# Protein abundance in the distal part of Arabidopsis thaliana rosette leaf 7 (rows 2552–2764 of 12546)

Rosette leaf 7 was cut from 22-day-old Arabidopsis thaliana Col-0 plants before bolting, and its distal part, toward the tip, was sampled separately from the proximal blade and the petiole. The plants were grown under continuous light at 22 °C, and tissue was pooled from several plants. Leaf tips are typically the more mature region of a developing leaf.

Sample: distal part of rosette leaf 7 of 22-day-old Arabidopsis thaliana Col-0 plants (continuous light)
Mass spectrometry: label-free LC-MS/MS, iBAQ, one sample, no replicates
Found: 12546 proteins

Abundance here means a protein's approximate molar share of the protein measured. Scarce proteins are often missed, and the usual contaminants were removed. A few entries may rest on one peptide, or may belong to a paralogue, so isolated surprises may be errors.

| Rank | Symbol | Accession | Protein name | Amount (ppm) |
| --- | --- | --- | --- | --- |
| 2552 | KAT1 | Q8LF48 | 3-ketoacyl-CoA thiolase 1, peroxisomal | 39 |
| 2553 | RABB1B | Q38922 | Ras-related protein RABB1b | 39 |
| 2554 | RABG3E | Q9XI98 | Ras-related protein RABG3e | 39 |
| 2555 | DJ1E | Q9ZV19 | DJ-1 protein homolog E | 39 |
| 2556 | FTSH11 | Q9FGM0 | ATP-dependent zinc metalloprotease FTSH 11, chloroplastic/mitochondrial | 39 |
| 2557 | GET3D | Q6DYE4 | ATPase GET3D, chloroplastic | 39 |
| 2558 | WDL5 | Q94C48 | Protein WVD2-like 5 | 39 |
| 2559 | At4g26910 | Q8H107 | Dihydrolipoyllysine-residue succinyltransferase component of 2-oxoglutarate dehydrogenase complex 2, mitochondrial | 39 |
| 2560 | AT2G04280 | AT2G04280 |  | 39 |
| 2561 | At5g10460 | AT5G10460 | At5g10460 | 39 |
| 2562 | AHA2 | P19456 | ATPase 2, plasma membrane-type | 39 |
| 2563 | MTN1 | Q9T0I8 | 5'-methylthioadenosine nucleosidase | 39 |
| 2564 | DGAT3 | Q9C5W0 | Diacylglycerol O-acyltransferase 3 | 39 |
| 2565 | AT5G08570 | AT5G08570 |  | 39 |
| 2566 | At1g31730 | Q8L7A9 | AP-4 complex subunit epsilon | 39 |
| 2567 | GRXC1 | Q8L8T2 | Glutaredoxin-C1 | 39 |
| 2568 | LPR2 | Q949X9 | Multicopper oxidase LPR2 | 39 |
| 2569 | CXXS1 | Q8LDI5 | Thioredoxin-like protein CXXS1 | 39 |
| 2570 | SAP130A | AT3G55220 |  | 39 |
| 2571 | CINV1 | Q9LQF2 | Alkaline/neutral invertase CINV1 | 39 |
| 2572 | At1g06550 | Q9SHJ8 | 3-hydroxyisobutyryl-CoA hydrolase-like protein 5 | 39 |
| 2573 | XK1 | Q8L794 | D-ribulose kinase | 39 |
| 2574 | SBT4.1 | F4IG09 | Subtilisin-like protease SBT4.1 | 39 |
| 2575 | At5g51830 | Q9FLH8 | Probable fructokinase-7 | 39 |
| 2576 | MPC3 | Q8LD38 | Mitochondrial pyruvate carrier 3 | 39 |
| 2577 | USP | Q9C5I1 | UDP-sugar pyrophosphorylase | 39 |
| 2578 | At3g51000 | AT3G51000 | soluble epoxide hydrolase | 39 |
| 2579 | AT5G19290 | AT5G19290 |  | 39 |
| 2580 | AP1M2 | O22715 | AP-1 complex subunit mu-2 | 39 |
| 2581 | UGD4 | Q9FM01 | UDP-glucose 6-dehydrogenase 4 | 39 |
| 2582 | PUR7 | P38025 | Phosphoribosylaminoimidazole-succinocarboxamide synthase, chloroplastic | 39 |
| 2583 | PP2AA3 | Q38951 | Serine/threonine-protein phosphatase 2A 65 kDa regulatory subunit A gamma isoform | 39 |
| 2584 | At5g66090 | AT5G66090 | Cell wall integrity/stress response component | 38 |
| 2585 | GRP3 | Q9SL15 | Glycine-rich protein 3 | 38 |
| 2586 | GPX8 | Q8LBU2 | Probable glutathione peroxidase 8 | 38 |
| 2587 | VCS | Q9LTT8 | Enhancer of mRNA-decapping protein 4 | 38 |
| 2588 | At2g39960 | P58684 | Signal peptidase complex subunit 2 | 38 |
| 2589 | MDN1 | A0A1P8AUY4 | Midasin | 38 |
| 2590 | At3g08943 | AT3G08943 | ARM repeat superfamily protein | 38 |
| 2591 | BPA1 | Q9LFD5 | Binding partner of ACD11 1 | 38 |
| 2592 | At3g50790 | AT3G50790 | Putative LEA protein | 38 |
| 2593 | At1g66080 | AT1G66080 | Uncharacterized protein | 38 |
| 2594 | CHC1 | Q0WNJ6 | Clathrin heavy chain 1 | 38 |
| 2595 | PLDDELTA | Q9C5Y0 | Phospholipase D delta | 38 |
| 2596 | RAE1 | Q38942 | Protein RAE1 | 38 |
| 2597 | At2g22795 | AT2G22795 | Uncharacterized protein | 38 |
| 2598 | LUT2 | Q38932 | Lycopene epsilon cyclase, chloroplastic | 38 |
| 2599 | CLO | Q9LNC5 | 110 kDa U5 small nuclear ribonucleoprotein component CLO | 38 |
| 2600 | BRO1 | F4HXZ1 | Vacuolar-sorting protein BRO1 | 38 |
| 2601 | FTIP4 | Q9C8H3 | FT-interacting protein 4 | 38 |
| 2602 | CDC25 | Q8GY31 | Dual specificity phosphatase Cdc25 | 38 |
| 2603 | QS | Q9FGS4 | Quinolinate synthase, chloroplastic | 38 |
| 2604 | BXL1 | Q9FGY1 | Beta-D-xylosidase 1 | 38 |
| 2605 | MSI1 | O22467 | Histone-binding protein MSI1 | 38 |
| 2606 | PFK1 | Q9M0F9 | ATP-dependent 6-phosphofructokinase 1 | 38 |
| 2607 | At5g53650 | AT5G53650 | Transmembrane protein | 38 |
| 2608 | TPR3 | AT1G04190 |  | 38 |
| 2609 | RPP1A | Q8LCW9 | Large ribosomal subunit protein P1w | 38 |
| 2610 | DUT | Q9STG6 | Deoxyuridine 5'-triphosphate nucleotidohydrolase | 38 |
| 2611 | CS26 | O22682 | S-sulfo-L-cysteine synthase (O-acetyl-L-serine-dependent), chloroplastic | 38 |
| 2612 | SDP6 | Q9SS48 | Glycerol-3-phosphate dehydrogenase SDP6, mitochondrial | 38 |
| 2613 | At3g56060 | AT3G56060 | Glucose-methanol-choline oxidoreductase N-terminal domain-containing protein | 38 |
| 2614 | UGT87A1 | O64732 | UDP-glycosyltransferase 87A1 | 38 |
| 2615 | EGC2 | Q9ZV52 | EG45-like domain containing protein 2 | 37 |
| 2616 | SR34A | A2RVS6 | Serine/arginine-rich splicing factor SR34A | 37 |
| 2617 | FKFBP | Q9MB58 | 6-phosphofructo-2-kinase/fructose-2,6-bisphosphatase | 37 |
| 2618 | SMB | AT4G20440 |  | 37 |
| 2619 | ARP2 | P22738 | Large ribosomal subunit protein uL3y | 37 |
| 2620 | At1g76870 | AT1G76870 | (thale cress) hypothetical protein | 37 |
| 2621 | CXE5 | Q9FX94 | Probable carboxylesterase 5 | 37 |
| 2622 | BSL2 | Q9SJF0 | Serine/threonine-protein phosphatase BSL2 | 37 |
| 2623 | TYRAAT2 | Q9LMR3 | Arogenate dehydrogenase 2, chloroplastic | 37 |
| 2624 | XPO1 | Q9SMV6 | Protein EXPORTIN 1A | 37 |
| 2625 | ILA | F4I893 | Protein ILITYHIA | 37 |
| 2626 | At1g07700 | Q9C5C5 | Thioredoxin-like 4, chloroplastic | 37 |
| 2627 | HSP90-3 | P51818 | Heat shock protein 90-3 | 37 |
| 2628 | JMJ30 | Q8RWR1 | Lysine-specific demethylase JMJ30 | 37 |
| 2629 | PP2A1 | Q07099 | Serine/threonine-protein phosphatase PP2A-1 catalytic subunit | 37 |
| 2630 | At5g62840 | AT5G62840 | Phosphoglycerate mutase family protein | 37 |
| 2631 | At1g60990 | Q681Y3 | Putative transferase At1g60990, chloroplastic | 37 |
| 2632 | MURE | F4I3P9 | UDP-N-acetylmuramoyl-L-alanyl-D-glutamate--2,6-diaminopimelate ligase MurE homolog, chloroplastic | 37 |
| 2633 | CBC2 | Q9FGB1 | Serine/threonine-protein kinase 52 | 37 |
| 2634 | At2g34250 | AT2G34250 | AT2G34250 protein | 37 |
| 2635 | LPA1 | Q9SRY4 | Protein LOW PSII ACCUMULATION 1, chloroplastic | 37 |
| 2636 | AT1G45688 | AT1G45688 |  | 37 |
| 2637 | CHUP1 | Q9LI74 | Protein CHUP1, chloroplastic | 37 |
| 2638 | At1g61900 | Q8GUI4 | Uncharacterized GPI-anchored protein At1g61900 | 37 |
| 2639 | ECH2 | Q8VYI3 | Enoyl-CoA hydratase 2, peroxisomal | 37 |
| 2640 | HISN3 | O82782 | 1-(5-phosphoribosyl)-5-[(5-phosphoribosylamino)methylideneamino] imidazole-4-carboxamide isomerase HISN3, chloroplastic | 37 |
| 2641 | CESA3 | Q941L0 | Cellulose synthase A catalytic subunit 3 [UDP-forming] | 37 |
| 2642 | At1g67390 | Q9FYF4 | Putative F-box protein At1g67390 | 37 |
| 2643 | PRP39-1 | Q93ZR3 | Pre-mRNA-processing factor 39-1 | 37 |
| 2644 | rpoB | P50546 | DNA-directed RNA polymerase subunit beta | 37 |
| 2645 | NAPRT1 | Q8RWM2 | Nicotinate phosphoribosyltransferase 1 | 37 |
| 2646 | MAP1A | Q9SLN5 | Methionine aminopeptidase 1A | 37 |
| 2647 | PAO | Q9FYC2 | Pheophorbide a oxygenase, chloroplastic | 37 |
| 2648 | AHASS2 | Q9FFF4 | Acetolactate synthase small subunit 2, chloroplastic | 37 |
| 2649 | At2g24860 | AT2G24860 | At2g24860/F27C12.22 | 37 |
| 2650 | BRR2A | Q9SYP1 | DExH-box ATP-dependent RNA helicase DExH12 | 37 |
| 2651 | RH6 | Q94BV4 | DEAD-box ATP-dependent RNA helicase 6 | 37 |
| 2652 | ATS3A | Q681K2 | Embryo-specific protein ATS3A | 37 |
| 2653 | UBP14 | Q8L6Y1 | Ubiquitin carboxyl-terminal hydrolase 14 | 37 |
| 2654 | At5g08180 | Q9LEY9 | H/ACA ribonucleoprotein complex subunit 2-like protein | 37 |
| 2655 | At2g39190 | AT2G39190 | ABC1 atypical kinase-like domain-containing protein | 37 |
| 2656 | ORLIKE | Q8VYD8 | Protein ORANGE-LIKE, chloroplastic | 37 |
| 2657 | TOM20-2 | P82873 | Mitochondrial import receptor subunit TOM20-2 | 37 |
| 2658 | CFIS2 | Q8GXS3 | Pre-mRNA cleavage factor Im 25 kDa subunit 2 | 37 |
| 2659 | IPK2b | Q9FLT2 | Inositol polyphosphate multikinase beta | 37 |
| 2660 | SPPA | Q9C9C0 | Serine protease SPPA, chloroplastic | 37 |
| 2661 | At3g04650 | AT3G04650 | AT3g04650/F7O18_13 | 37 |
| 2662 | FLN1 | Q9M394 | Fructokinase-like 1, chloroplastic | 37 |
| 2663 | At3g05150 | Q0WQ63 | Sugar transporter ERD6-like 8 | 37 |
| 2664 | LCY1 | Q38933 | Lycopene beta cyclase, chloroplastic | 37 |
| 2665 | GLP10 | Q9M263 | Germin-like protein subfamily 2 member 4 | 37 |
| 2666 | AIG2LB | Q9FIX1 | AIG2-like protein B | 37 |
| 2667 | VTE1 | Q94FY7 | Tocopherol cyclase, chloroplastic | 37 |
| 2668 | At2g34560 | AT2G34560 | (thale cress) hypothetical protein | 37 |
| 2669 | PH1 | Q9ST43 | Pleckstrin homology domain-containing protein 1 | 36 |
| 2670 | PRMT13 | Q84W92 | Probable histone-arginine methyltransferase 1.3 | 36 |
| 2671 | AT4G20760 | AT4G20760 |  | 36 |
| 2672 | At1g70570 | AT1G70570 | Anthranilate phosphoribosyltransferase | 36 |
| 2673 | RTNLB4 | Q9FFS0 | Reticulon-like protein B4 | 36 |
| 2674 | CDA1 | O65896 | Cytidine deaminase 1 | 36 |
| 2675 | At2g16940 | AT2G16940 | At2g16940 | 36 |
| 2676 | HLB1 | Q9FHY8 | Protein HLB1 | 36 |
| 2677 | CYP71B2 | O65788 | Cytochrome P450 71B2 | 36 |
| 2678 | ACC1 | Q38970 | Acetyl-CoA carboxylase 1 | 36 |
| 2679 | B''GAMMA | Q8VZQ4 | Probable serine/threonine protein phosphatase 2A regulatory subunit B''gamma | 36 |
| 2680 | At2g02050 | Q9SKC9 | NADH dehydrogenase [ubiquinone] 1 beta subcomplex subunit 7 | 36 |
| 2681 | SLY1 | Q9SL48 | SEC1 family transport protein SLY1 | 36 |
| 2682 | RPS3C | Q9FJA6 | Small ribosomal subunit protein uS3x | 36 |
| 2683 | VSP2 | O82122 | Vegetative storage protein 2 | 36 |
| 2684 | PAHX | Q9ZVF6 | Phytanoyl-CoA dioxygenase | 36 |
| 2685 | BETAA-AD | Q9LDK9 | Beta-adaptin-like protein A | 36 |
| 2686 | At1g23440 | AT1G23440 | (thale cress) hypothetical protein | 36 |
| 2687 | At2g46100 | AT2G46100 | (thale cress) hypothetical protein | 36 |
| 2688 | TMN8 | F4KIB2 | Transmembrane 9 superfamily member 8 | 36 |
| 2689 | RPP8 | Q8W4J9 | Disease resistance protein RPP8 | 36 |
| 2690 | TIM50 | Q8VYE2 | Mitochondrial import inner membrane translocase subunit TIM50 | 36 |
| 2691 | At3g15680 | AT3G15680 | At3g15680 | 36 |
| 2692 | HPAT1 | Q8W4E6 | Hydroxyproline O-arabinosyltransferase 1 | 36 |
| 2693 | DSK2A | Q9SII9 | Ubiquitin domain-containing protein DSK2a | 36 |
| 2694 | AAP19-1 | Q8LEZ8 | AP-1 complex subunit sigma-1 | 36 |
| 2695 | SCPL11 | Q2V465 | Serine carboxypeptidase-like 11 | 36 |
| 2696 | VTE4 | Q9ZSK1 | Tocopherol O-methyltransferase, chloroplastic | 36 |
| 2697 | SEC61G2 | AT5G50460 |  | 36 |
| 2698 | ACA8 | Q9LF79 | Calcium-transporting ATPase 8, plasma membrane-type | 36 |
| 2699 | At2g13440 | AT2G13440 | Glucose-inhibited division family A protein | 36 |
| 2700 | At1g24050 | AT1G24050 | At1g24050/T23E23_11 | 36 |
| 2701 | At5g59870 | Q9FJE8 | Probable histone H2A.7 | 36 |
| 2702 | MTX1 | O64471 | Mitochondrial outer membrane import complex protein METAXIN | 36 |
| 2703 | CPK24 | Q9SIQ7 | Calcium-dependent protein kinase 24 | 36 |
| 2704 | LKHA4 | Q9FY49 | Leucine aminopeptidase | 36 |
| 2705 | At2g25280 | AT2G25280 | Protein MEMO1 | 36 |
| 2706 | PEX14 | Q9FXT6 | Peroxisomal membrane protein PEX14 | 36 |
| 2707 | CYP98A3 | O22203 | Cytochrome P450 98A3 | 36 |
| 2708 | At1g07750 | AT1G07750 | AT1G07750 protein | 36 |
| 2709 | ALDH3I1 | Q8W033 | Aldehyde dehydrogenase family 3 member I1, chloroplastic | 36 |
| 2710 | MRL1 | Q0WLC6 | Pentatricopeptide repeat-containing protein MRL1, chloroplastic | 36 |
| 2711 | PSAT2 | Q9SHP0 | Phosphoserine aminotransferase 2, chloroplastic | 36 |
| 2712 | HIR1 | Q9FM19 | Hypersensitive-induced response protein 1 | 35 |
| 2713 | PXG3 | O22788 | Probable peroxygenase 3 | 35 |
| 2714 | At1g21850 | AT1G21850 | Sks8 | 35 |
| 2715 | LIP1 | Q9ZWT1 | Lipoyl synthase, mitochondrial | 35 |
| 2716 | SYP132 | Q8VZU2 | Syntaxin-132 | 35 |
| 2717 | At4g00585 | AT4G00585 | Transmembrane protein | 35 |
| 2718 | At5g65750 | AT5G65750 | 2-oxoglutarate dehydrogenase, E1 component | 35 |
| 2719 | PME25 | Q94CB1 | Probable pectinesterase/pectinesterase inhibitor 25 | 35 |
| 2720 | OEP80 | Q9C5J8 | Outer envelope protein 80, chloroplastic | 35 |
| 2721 | CTPA2 | O23614 | Carboxyl-terminal-processing peptidase 2, chloroplastic | 35 |
| 2722 | AXR1 | P42744 | NEDD8-activating enzyme E1 regulatory subunit AXR1 | 35 |
| 2723 | AT4G169907 | AT4G169907 |  | 35 |
| 2724 | At5g21105 | AT5G21105 | L-ascorbate oxidase | 35 |
| 2725 | At2g32580 | AT2G32580 | Transmembrane protein, putative (DUF1068) | 35 |
| 2726 | RKL1 | Q9LP77 | Probable inactive receptor kinase At1g48480 | 35 |
| 2727 | At5g03430 | AT5G03430 | FAD synthase | 35 |
| 2728 | At5g39590 | AT5G39590 | (thale cress) hypothetical protein | 35 |
| 2729 | HMT-2 | Q9M1W4 | Homocysteine S-methyltransferase 2 | 35 |
| 2730 | At5g44400 | Q9FKU8 | Berberine bridge enzyme-like 26 | 35 |
| 2731 | At3g04830 | AT3G04830 | ER membrane protein complex subunit 2 | 35 |
| 2732 | CIP4.1 | AT4G00930 |  | 35 |
| 2733 | IPP2 | Q42553 | Isopentenyl-diphosphate Delta-isomerase II, chloroplastic | 35 |
| 2734 | At2g35450 | AT2G35450 | Uncharacterized protein At2g35450 | 35 |
| 2735 | RPS26C | Q9LYK9 | Small ribosomal subunit protein eS26x | 35 |
| 2736 | At4g23730 | AT4G23730 | glucose-6-phosphate 1-epimerase | 35 |
| 2737 | AT5G65760 | AT5G65760 |  | 35 |
| 2738 | CYTB5-B | O48845 | Cytochrome b5 isoform B | 35 |
| 2739 | At2g21480 | Q9SJT0 | Probable receptor-like protein kinase At2g21480 | 35 |
| 2740 | At5g27430 | Q53YF3 | Signal peptidase complex subunit 3B | 35 |
| 2741 | At5g19485 | AT5G19485 | Translation initiation factor eIF2B subunit gamma | 35 |
| 2742 | At2g26230 | O04420 | Uricase | 35 |
| 2743 | UBC7 | Q42540 | Ubiquitin-conjugating enzyme E2 7 | 35 |
| 2744 | GLX2-4 | Q8LDW8 | Probable hydroxyacylglutathione hydrolase 2, chloroplastic | 35 |
| 2745 | At5g62340 | AT5G62340 | (thale cress) hypothetical protein | 35 |
| 2746 | NSP1 | Q9SDM9 | Thiohydroximate-O-sulfate sulfur/sulfate-lyase (nitrile-forming) NSP1 | 35 |
| 2747 | At4g26870 | Q8H104 | Aspartate--tRNA ligase 1, cytoplasmic | 35 |
| 2748 | U2AF65A | O23212 | Splicing factor U2af large subunit A | 35 |
| 2749 | ENO1 | Q9C9C4 | Enolase 1, chloroplastic | 35 |
| 2750 | GAUT9 | Q9FWA4 | Probable galacturonosyltransferase 9 | 35 |
| 2751 | ERD3 | Q94II3 | Probable methyltransferase PMT21 | 35 |
| 2752 | MSR2 | Q0WPA5 | Protein MANNAN SYNTHESIS-RELATED 2 | 35 |
| 2753 | RNP1 | Q8W034 | Heterogeneous nuclear ribonucleoprotein 1 | 35 |
| 2754 | SCPL24 | Q9M099 | Serine carboxypeptidase 24 | 35 |
| 2755 | VIP3 | Q9SZQ5 | WD repeat-containing protein VIP3 | 35 |
| 2756 | PRS5 | O64888 | Ribose-phosphate pyrophosphokinase 5, chloroplastic | 35 |
| 2757 | GRXS15 | Q8LBK6 | Monothiol glutaredoxin-S15, mitochondrial | 35 |
| 2758 | ATAB2 | Q9SFB3 | Protein TAB2 homolog, chloroplastic | 35 |
| 2759 | PAE2 | Q42134 | Proteasome subunit alpha type-5-B | 35 |
| 2760 | TIC21 | Q9SHU7 | Protein TIC 21, chloroplastic | 35 |
| 2761 | At1g78150 | AT1G78150 | (thale cress) hypothetical protein | 35 |
| 2762 | RPI4 | Q9FI13 | Probable ribose-5-phosphate isomerase 4, chloroplastic | 35 |
| 2763 | PTAC12 | F4IHY7 | Protein PLASTID TRANSCRIPTIONALLY ACTIVE 12, chloroplastic | 35 |
| 2764 | AP17 | Q84WL9 | AP-2 complex subunit sigma | 34 |